**Metabolite changes in Chlamydomonas reinhardtii cw15 after 2 h without nitrogen**

The wall-deficient Chlamydomonas reinhardtii strain CC-400 cw15 was grown on acetate and ammonium in continuous light, then washed and resuspended in the same medium lacking nitrogen. Cells sampled 2 h later are compared with cells sampled at the moment of transfer. Primary metabolites were profiled by GC-TOF-MS after methoximation and silylation.

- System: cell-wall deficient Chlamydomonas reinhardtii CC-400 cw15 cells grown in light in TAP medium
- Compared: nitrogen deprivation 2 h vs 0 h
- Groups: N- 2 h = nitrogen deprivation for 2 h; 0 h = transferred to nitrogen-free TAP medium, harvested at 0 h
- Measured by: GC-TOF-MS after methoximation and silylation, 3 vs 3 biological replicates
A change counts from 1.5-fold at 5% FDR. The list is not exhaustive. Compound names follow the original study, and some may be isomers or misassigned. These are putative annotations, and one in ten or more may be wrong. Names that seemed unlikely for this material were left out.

Of 84 compounds compared, 6 were higher and 3 lower in “N- 2 h” than in “0 h”.

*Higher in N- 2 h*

| compound | fold change | same direction in | q |
| --- | --- | --- | --- |
| Fructose | 9.1× | 3/3 | 0.02 |
| Glucopyranose | 6.6× | 3/3 | 0.02 |
| Sucrose | 5.2× | 3/3 | 0.02 |
| 4-Hydroxybenzoic acid | 2.7× | 3/3 | 0.02 |
| Fructose 6-phosphate | 1.8× | 3/3 | 0.05 |
| Threitol | 1.7× | 3/3 | 0.05 |

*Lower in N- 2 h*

| compound | fold change | same direction in | q |
| --- | --- | --- | --- |
| Proline | 3.6× | 3/3 | 0.02 |
| 2-Isopropylmalic acid | 3.4× | 3/3 | 0.05 |
| Glutamic acid | 2.7× | 3/3 | 0.05 |

Sugars dominate the increases, with fructose, glucose, sucrose and fructose 6-phosphate all higher, in line with a rapid shift toward sugar synthesis from acetate soon after nitrogen is withdrawn. On the other side, proline, glutamate and 2-isopropylmalate, an intermediate of leucine biosynthesis, fall. There is no nitrogen-replete series sampled at the same time here, so part of the difference may reflect the handling and fresh medium at transfer.